DGDG 32:1

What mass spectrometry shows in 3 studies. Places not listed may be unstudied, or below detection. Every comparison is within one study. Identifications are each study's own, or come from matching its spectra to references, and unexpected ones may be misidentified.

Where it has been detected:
cultured cells (Chaetoceros tenuissimus)  1 study
leaf (Solanum lycopersicum)  1 study
fruit pericarp (Solanum lycopersicum)  1 study
ocean water column (microbial community)  1 study